== GC-MS metabolite differences between biliary atresia and choledochal cyst biliary organoids from children ==

Intrahepatic biliary organoids were derived from the livers of infants with biliary atresia and of children with choledochal cysts. Biliary atresia is a progressive fibro-inflammatory obliteration of the bile ducts in infancy. A choledochal cyst is a congenital dilatation of the bile duct, so these organoids serve as a cholestatic disease control. Metabolites were profiled by gas chromatography–mass spectrometry after methoximation and silylation.

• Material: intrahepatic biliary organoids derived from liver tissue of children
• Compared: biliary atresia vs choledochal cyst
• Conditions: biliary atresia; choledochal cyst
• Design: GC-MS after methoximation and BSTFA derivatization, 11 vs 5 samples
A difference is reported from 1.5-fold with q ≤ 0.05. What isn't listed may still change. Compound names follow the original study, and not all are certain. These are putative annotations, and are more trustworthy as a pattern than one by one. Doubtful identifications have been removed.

Of 67 compounds compared, none was higher and 1 lower in “biliary atresia” than in “choledochal cyst”.

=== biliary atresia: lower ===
Compound,Factor
Dihydrouracil,11×

The clearest difference is dihydrouracil, which is lower in the atresia organoids. Dihydrouracil is the first product of uracil breakdown by dihydropyrimidine dehydrogenase. Each organoid line comes from a different child, so differences between individuals add to the variation.